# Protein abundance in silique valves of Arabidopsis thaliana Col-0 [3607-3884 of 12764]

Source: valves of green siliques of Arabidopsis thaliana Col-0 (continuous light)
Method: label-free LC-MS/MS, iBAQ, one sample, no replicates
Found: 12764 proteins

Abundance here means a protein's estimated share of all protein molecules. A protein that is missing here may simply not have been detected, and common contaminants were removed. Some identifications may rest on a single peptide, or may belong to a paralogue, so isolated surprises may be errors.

AT1G36390 [24 ppm]
At1g20970 – Calponin-like domain protein [24 ppm]
HSP70-16 – Heat shock 70 kDa protein 16 [24 ppm]
UBA2C – UBP1-associated protein 2C [24 ppm]
TRS120 – Trafficking protein particle complex II-specific subunit 120 homolog [24 ppm]
DJ1E – DJ-1 protein homolog E [24 ppm]
NOP56 [24 ppm]
At1g66235 – No-apical-meristem-associated carboxy-terminal domain protein [24 ppm]
PRR1 – Pinoresinol reductase 1 [24 ppm]
DTX40 – Protein DETOXIFICATION 40 [24 ppm]
CYP81F1 – Cytochrome P450 81F1 [24 ppm]
DEK2 – DEK domain-containing chromatin-associated protein 2 [24 ppm]
PAP18 – Purple acid phosphatase 18 [24 ppm]
TRX9 – Thioredoxin H9 [24 ppm]
At1g42480 – TLR4 regulator/MIR-interacting MSAP protein [24 ppm]
CPK21 – Calcium-dependent protein kinase 21 [24 ppm]
At4g33760 – Aspartate--tRNA ligase, chloroplastic/mitochondrial [24 ppm]
GAE1 – UDP-glucuronate 4-epimerase 1 [24 ppm]
AAC3 – ADP,ATP carrier protein 3, mitochondrial [24 ppm]
HEL – Hevein-like preproprotein [24 ppm]
At1g03030 – (thale cress) hypothetical protein [24 ppm]
At3g08780 – AT3g08780/F17O14_25 [24 ppm]
PFK1 – ATP-dependent 6-phosphofructokinase 1 [24 ppm]
CLPF – Clp protease adapter protein ClpF, chloroplastic [24 ppm]
At2g29300 – Tropinone reductase homolog At2g29300 [24 ppm]
DEK1 – DEK domain-containing chromatin-associated protein 1 [24 ppm]
HOL3 – Probable thiol methyltransferase 2 [24 ppm]
CPSF73-I – Cleavage and polyadenylation specificity factor subunit 3-I [24 ppm]
TPS8 – Probable alpha,alpha-trehalose-phosphate synthase [UDP-forming] 8 [24 ppm]
LHT1 – Lysine histidine transporter 1 [24 ppm]
URE – Urease [24 ppm]
PME28 – Putative pectinesterase/pectinesterase inhibitor 28 [24 ppm]
At5g45160 – Protein ROOT HAIR DEFECTIVE 3 homolog 2 [24 ppm]
At2g25950 – PITH domain protein (DUF1000) [24 ppm]
ALY4 – THO complex subunit 4D [24 ppm]
ASK9 – Shaggy-related protein kinase iota [24 ppm]
LACS1 – Long chain acyl-CoA synthetase 1 [24 ppm]
CBSCBSPB1 – CBS domain-containing protein CBSCBSPB1 [24 ppm]
At3g13410 – 2-C-methyl-D-erythritol 4-phosphate cytidylyltransferase [24 ppm]
UGD4 – UDP-glucose 6-dehydrogenase 4 [23 ppm]
At1g23600 – Expressed protein [23 ppm]
TIF3D1 – Eukaryotic translation initiation factor 3 subunit D [23 ppm]
QCT – Glutaminyl-peptide cyclotransferase [23 ppm]
VPS41 – Vacuolar protein sorting-associated protein 41 homolog [23 ppm]
MAN6 – Mannan endo-1,4-beta-mannosidase 6 [23 ppm]
APF1 – Aspartyl protease family protein 1 [23 ppm]
XYN5 – Endo-1,4-beta-xylanase 5 [23 ppm]
VTE6 – Protein VTE6, chloroplastic [23 ppm]
CYSD1 – Bifunctional L-3-cyanoalanine synthase/cysteine synthase D1 [23 ppm]
RIBA3 – Monofunctional riboflavin biosynthesis protein RIBA 3, chloroplastic [23 ppm]
UBL5 – Ubiquitin-like protein 5 [23 ppm]
At1g05350 – Ubiquitin-like modifier-activating enzyme 5 [23 ppm]
RBG2 – Glycine-rich RNA-binding protein 2, mitochondrial [23 ppm]
NAPRT2 – Nicotinate phosphoribosyltransferase 2 [23 ppm]
RPL10AC – Large ribosomal subunit protein uL1x [23 ppm]
At5g10050 – 3-oxoacyl-[acyl-carrier-protein] reductase [23 ppm]
CSY1 – Citrate synthase 1, peroxisomal [23 ppm]
PVA22 – Vesicle-associated protein 2-2 [23 ppm]
BON2 – Protein BONZAI 2 [23 ppm]
RGLG4 – E3 ubiquitin-protein ligase RGLG4 [23 ppm]
POT13 – Potassium transporter 13 [23 ppm]
At4g38225 – Glycerol kinase [23 ppm]
At4g21660 – Spliceosome associated protein-like [23 ppm]
CAX1 – Vacuolar cation/proton exchanger 1 [23 ppm]
INT1 – Inositol transporter 1 [23 ppm]
At4g30490 – AFG1-like ATPase family protein [23 ppm]
At2g44260 – DUF946 family protein (DUF946) [23 ppm]
NAPRT1 – Nicotinate phosphoribosyltransferase 1 [23 ppm]
NHX6 – Sodium/hydrogen exchanger 6 [23 ppm]
LPAT1 – 1-acyl-sn-glycerol-3-phosphate acyltransferase LPAT1, chloroplastic [23 ppm]
GRXC3 – Glutaredoxin-C3 [23 ppm]
RABG3B – Ras-related protein RABG3b [23 ppm]
RH37 – DEAD-box ATP-dependent RNA helicase 37 [23 ppm]
At3g27200 – At3g27200 [23 ppm]
CINV1 – Alkaline/neutral invertase CINV1 [23 ppm]
At5g11900 – Translation machinery-associated protein 22 [23 ppm]
AT1G25570 [23 ppm]
SSL10 – Protein STRICTOSIDINE SYNTHASE-LIKE 10 [23 ppm]
At5g48370 – HotDog ACOT-type domain-containing protein [23 ppm]
PHT2-1 – Inorganic phosphate transporter 2-1, chloroplastic [23 ppm]
PAO3 – Polyamine oxidase 3 [23 ppm]
At5g49980 – Transport inhibitor response 1-like protein [23 ppm]
PDR2 – Probable manganese-transporting ATPase PDR2 [23 ppm]
ECH – Golgi apparatus membrane protein-like protein ECHIDNA [23 ppm]
SPS4 – Sucrose-phosphate synthase 4 [23 ppm]
PUX3 – Plant UBX domain-containing protein 3 [23 ppm]
PAP5 – Probable plastid-lipid-associated protein 5, chloroplastic [23 ppm]
At3g18790 – (thale cress) hypothetical protein [23 ppm]
AT1G25211 [23 ppm]
At3g45190 – SIT4 phosphatase-associated family protein [23 ppm]
CPK11 – Calcium-dependent protein kinase 11 [23 ppm]
EFTS – Elongation factor Ts, mitochondrial [23 ppm]
BGAL5 – Beta-galactosidase 5 [23 ppm]
sks17 [23 ppm]
At1g80170 – Probable polygalacturonase At1g80170 [23 ppm]
At3g01980 – NAD(P)-binding Rossmann-fold superfamily protein [23 ppm]
At1g22200 – Endoplasmic reticulum vesicle transporter protein [23 ppm]
RPS19 – Small ribosomal subunit protein uS19m [23 ppm]
AIR3 – Subtilisin-like protease SBT5.3 [23 ppm]
BCDH BETA1 – 2-oxoisovalerate dehydrogenase subunit beta 1, mitochondrial [23 ppm]
CRR41 – Protein CHLORORESPIRATORY REDUCTION 41, chloroplastic [23 ppm]
At4g00670 – At4g00670 [23 ppm]
RLP29 – Receptor like protein 29 [23 ppm]
DGK7 – Diacylglycerol kinase 7 [23 ppm]
At5g53620 – DUF7725 domain-containing protein [23 ppm]
VPS53 – Vacuolar protein sorting-associated protein 53 A [23 ppm]
At3g62310 – Probable pre-mRNA-splicing factor ATP-dependent RNA helicase DEAH2 [23 ppm]
UBP3 – Ubiquitin carboxyl-terminal hydrolase 3 [23 ppm]
LAP3 – Leucine aminopeptidase 3, chloroplastic [23 ppm]
AGM1 – Arabinogalactan O-methyltransferase 1 [23 ppm]
At1g36730 – Probable eukaryotic translation initiation factor 5-1 [23 ppm]
VCL1 – Protein VACUOLELESS1 [23 ppm]
At2g25310 – ER membrane protein complex subunit-like protein (DUF2012) [23 ppm]
GER1 – GDP-L-fucose synthase 1 [23 ppm]
At3g50270 – HXXXD-type acyl-transferase family protein [22 ppm]
At1g28140 – F3H9.20 protein [22 ppm]
At3g25700 – Eukaryotic aspartyl protease family protein [22 ppm]
AMC1 – Metacaspase-1 [22 ppm]
UGT78D2 – Flavonol 3-O-glucosyltransferase [22 ppm]
IAR1 – IAA-alanine resistance protein 1 [22 ppm]
VPS18 – Vacuolar sorting protein 18 [22 ppm]
SR30 – Serine/arginine-rich splicing factor SR30 [22 ppm]
SS2 – Starch synthase 2, chloroplastic/amyloplastic [22 ppm]
At1g53400 – AT1G53400 protein [22 ppm]
ATJ15 – Chaperone protein dnaJ 15 [22 ppm]
RABE1D – Ras-related protein RABE1d [22 ppm]
At1g14010 – Transmembrane emp24 domain-containing protein p24delta7 [22 ppm]
UCH2 – Ubiquitin carboxyl-terminal hydrolase 2 [22 ppm]
ECA2 – Calcium-transporting ATPase 2, endoplasmic reticulum-type [22 ppm]
At5g16940 – Carbon-sulfur lyase [22 ppm]
ABCF3 – ABC transporter F family member 3 [22 ppm]
At3g15290 – (thale cress) hypothetical protein [22 ppm]
PDS5C – Sister chromatid cohesion protein PDS5 homolog C [22 ppm]
At1g52780 – RING-type E3 ubiquitin transferase [22 ppm]
SEC24C – Protein transport protein SEC24 C [22 ppm]
At2g24440 – (thale cress) hypothetical protein [22 ppm]
At5g66550 – Maf-like protein [22 ppm]
MGD1 – Monogalactosyldiacylglycerol synthase 1, chloroplastic [22 ppm]
At3g07640 – (thale cress) hypothetical protein [22 ppm]
PNSB5 – Photosynthetic NDH subunit of subcomplex B 5, chloroplastic [22 ppm]
GRH1 – GRR1-like protein 1 [22 ppm]
At1g56100 – Plant invertase/pectin methylesterase inhibitor superfamily protein [22 ppm]
AT1G48860 [22 ppm]
NUDT19 – Nudix hydrolase 19, chloroplastic [22 ppm]
SARD4 – Protein SAR DEFICIENT 4 [22 ppm]
PHOX4 – Protein PHOX4 [22 ppm]
PME31 – Pectinesterase 31 [22 ppm]
HDT2 – Histone deacetylase HDT2 [22 ppm]
At1g66250 – Glucan endo-1,3-beta-glucosidase 2 [22 ppm]
BGLU46 – Beta-glucosidase 46 [22 ppm]
GPX8 – Probable glutathione peroxidase 8 [22 ppm]
COAD – Phosphopantetheine adenylyltransferase [22 ppm]
CCR4-1 – Carbon catabolite repressor protein 4 homolog 1 [22 ppm]
At3g19310 – MAP3K protein kinase-like protein [22 ppm]
SRK2C – Serine/threonine-protein kinase SRK2C [22 ppm]
At1g14210 – Uncharacterized protein [22 ppm]
At4g39820 – Uncharacterized protein At4g39820 [22 ppm]
At3g12010 – C18orf8 [22 ppm]
At4g21110 – AT4g21110/F7J7_50 [22 ppm]
G6PD2 – Glucose-6-phosphate 1-dehydrogenase 2, chloroplastic [22 ppm]
YLS7 – Protein YLS7 [22 ppm]
CCB3 – Protein COFACTOR ASSEMBLY OF COMPLEX C SUBUNIT B CCB3, chloroplastic [22 ppm]
FREE1 – Protein FREE1 [22 ppm]
At2g01220 – Uncharacterized protein At2g01220 [22 ppm]
At1g14340 – (thale cress) hypothetical protein [22 ppm]
At5g44730 – (thale cress) hypothetical protein [22 ppm]
LAMP1 – Probable glutamate carboxypeptidase LAMP1 [22 ppm]
At3g03330 – AT3g03330/T21P5_25 [22 ppm]
HMGB3 – High mobility group B protein 3 [22 ppm]
At5g37475 – Eukaryotic translation initiation factor 3 subunit J [22 ppm]
At2g39725 – (thale cress) hypothetical protein [22 ppm]
GEM – GLABRA2 expression modulator [22 ppm]
GC6 – Golgin candidate 6 [22 ppm]
At4g21620 – (thale cress) hypothetical protein [22 ppm]
NUP58 – Nuclear pore complex protein NUP58 [22 ppm]
At1g78915 – At1g78915 [22 ppm]
NUDT15 – Nudix hydrolase 15, mitochondrial [22 ppm]
DAPB3 – Dihydrodipicolinate reductase-like protein CRR1, chloroplastic [22 ppm]
At1g43690 – Uncharacterized protein At1g43690 [22 ppm]
FHIT – Bifunctional bis(5'-adenosyl)-triphosphatase/adenylylsulfatase FHIT [22 ppm]
PKP3 – Plastidial pyruvate kinase 3, chloroplastic [22 ppm]
P4H10 – Probable prolyl 4-hydroxylase 10 [22 ppm]
PNSL2 – Photosynthetic NDH subunit of lumenal location 2, chloroplastic [22 ppm]
SSL9 – Protein STRICTOSIDINE SYNTHASE-LIKE 9 [22 ppm]
At1g67680 – Signal recognition particle subunit SRP72 [22 ppm]
PER52 – Peroxidase 52 [22 ppm]
AT5G08580 [21 ppm]
RPP3A – Large ribosomal subunit protein P3z [21 ppm]
RGLG1 – E3 ubiquitin-protein ligase RGLG1 [21 ppm]
At1g09150 – (thale cress) hypothetical protein [21 ppm]
At1g27090 – (thale cress) hypothetical protein [21 ppm]
GASA7 – Gibberellin-regulated protein 7 [21 ppm]
NANA – Aspartic proteinase NANA, chloroplast [21 ppm]
LST8-1 – Target of rapamycin complex subunit LST8-1 [21 ppm]
HISN3 – 1-(5-phosphoribosyl)-5-[(5-phosphoribosylamino)methylideneamino] imidazole-4-carboxamide isomerase HISN3, chloroplastic [21 ppm]
At1g66520 – Methionyl-tRNA formyltransferase, mitochondrial [21 ppm]
At1g55450 – S-adenosyl-L-methionine-dependent methyltransferases superfamily protein [21 ppm]
SAE2 – SUMO-activating enzyme subunit 2 [21 ppm]
At3g08930 – LIMR family protein At3g08930 [21 ppm]
At5g24810 – ABC1 family protein [21 ppm]
RTNLB8 – Reticulon-like protein B8 [21 ppm]
rpoA – DNA-directed RNA polymerase subunit alpha [21 ppm]
At3g26700 – non-specific serine/threonine protein kinase [21 ppm]
At5g58030 – Trafficking protein particle complex subunit [21 ppm]
CpNIFS3 – Probable L-cysteine desulfhydrase, chloroplastic [21 ppm]
At1g76810 – Translation initiation factor IF-2 like protein [21 ppm]
AAE13 – Malonate--CoA ligase [21 ppm]
At1g21630 – Calcium-binding EF hand family protein [21 ppm]
At5g38360 – Uncharacterized protein At5g38360 [21 ppm]
At4g27390 – Uncharacterized protein AT4g27390 [21 ppm]
At3g25640 – Protein MIZU-KUSSEI 1 [21 ppm]
At5g15870 – glucan endo-1,3-beta-D-glucosidase [21 ppm]
At1g64650 – Molybdate-anion transporter [21 ppm]
MBF1A – Multiprotein-bridging factor 1a [21 ppm]
GAT1 – Thioredoxin M3, chloroplastic [21 ppm]
At1g21400 – 2-oxoisovalerate dehydrogenase subunit alpha 1, mitochondrial [21 ppm]
CYP71B20 – Cytochrome P450 71B20 [21 ppm]
SS3 – Starch synthase 3, chloroplastic/amyloplastic [21 ppm]
MitHPPK/DHPS – Folate synthesis bifunctional protein, mitochondrial [21 ppm]
CAND7 – Protein CANDIDATE G-PROTEIN COUPLED RECEPTOR 7 [21 ppm]
At1g15270 – Uncharacterized protein At1g15270 [21 ppm]
SEC23D – Protein transport protein SEC23 D [21 ppm]
UGT78D1 – Flavonol-3-O-rhamnosyltransferase [21 ppm]
PNSL3 – Photosynthetic NDH subunit of lumenal location 3, chloroplastic [21 ppm]
At2g20560 – J domain-containing protein [21 ppm]
At5g55530 – (thale cress) hypothetical protein [21 ppm]
At2g24860 – At2g24860/F27C12.22 [21 ppm]
ACBP1 – Acyl-CoA-binding domain-containing protein 1 [21 ppm]
RHON1 – Rho-N domain-containing protein 1, chloroplastic [21 ppm]
At3g06770 – Pectin lyase-like superfamily protein [21 ppm]
At1g02020 – Nitroreductase family protein [21 ppm]
RACK1C – Small ribosomal subunit protein RACK1x [21 ppm]
At5g16120 – Serine aminopeptidase S33 domain-containing protein [21 ppm]
At3g59980 – (thale cress) hypothetical protein [21 ppm]
YIP4B – Protein YIP4b [21 ppm]
At4g32605 – AT4G32605 protein [21 ppm]
PYL5 – Abscisic acid receptor PYL5 [21 ppm]
CSLB4 – Cellulose synthase-like protein B4 [21 ppm]
ACA1 – Calcium-transporting ATPase 1 [21 ppm]
ARL8C – ADP-ribosylation factor-like protein 8c [21 ppm]
TT10 – Laccase-15 [21 ppm]
VHA-a1 – V-type proton ATPase subunit a1 [21 ppm]
PATL6 – Patellin-6 [21 ppm]
LIF2 – Heterogeneous nuclear ribonucleoprotein Q [21 ppm]
At5g27760 – (thale cress) hypothetical protein [21 ppm]
At1g72690 – At1g72690 [21 ppm]
NMT3 – Phosphoethanolamine N-methyltransferase 3 [21 ppm]
At1g62225 – (thale cress) hypothetical protein [21 ppm]
At4g39955 – Alpha/beta-Hydrolases superfamily protein [21 ppm]
At3g32930 – 6,7-dimethyl-8-ribityllumazine synthase [21 ppm]
At5g03460 – (thale cress) hypothetical protein [21 ppm]
At4g04200 – Signal peptidase complex subunit 2 [21 ppm]
XGD1 – Xylogalacturonan beta-1,3-xylosyltransferase [21 ppm]
At1g16960 – DC-UbP/UBTD2 N-terminal domain-containing protein [21 ppm]
COX19-2 [21 ppm]
AT4G29520 [21 ppm]
PAP11 – Probable plastid-lipid-associated protein 11, chloroplastic [21 ppm]
CDS5 – Phosphatidate cytidylyltransferase 5, chloroplastic [21 ppm]
RH3 – DEAD-box ATP-dependent RNA helicase 3, chloroplastic [21 ppm]
SEC5A – Exocyst complex component SEC5A [21 ppm]
XYN3 – Endo-1,4-beta-xylanase 3 [21 ppm]
At2g39270 – Probable adenylate kinase 6, chloroplastic [21 ppm]
NOI4 – Protein NOI4 [21 ppm]
At5g39590 – (thale cress) hypothetical protein [21 ppm]
PBL11 – Probable serine/threonine-protein kinase PBL11 [21 ppm]
At4g31790 – Probable diphthine methyl ester synthase [21 ppm]
At5g23575 – Uncharacterized protein At5g23575 [21 ppm]
FKFBP – 6-phosphofructo-2-kinase/fructose-2,6-bisphosphatase [21 ppm]
rpl32 – Large ribosomal subunit protein bL32c [21 ppm]
TYRAAT2 – Arogenate dehydrogenase 2, chloroplastic [21 ppm]
ABCD1 – ABC transporter D family member 1 [20 ppm]
NRPB2 – DNA-directed RNA polymerase II subunit 2 [20 ppm]
At5g55610 – Isopentenyl-diphosphate delta-isomerase [20 ppm]
RPS21B – Small ribosomal subunit protein eS21z [20 ppm]
At4g01883 – Coenzyme Q-binding protein COQ10 START domain-containing protein [20 ppm]
NUP155 – Nuclear pore complex protein NUP155 [20 ppm]
At2g01870 – At2g01870 [20 ppm]
At4g01410 – At4g01410 [20 ppm]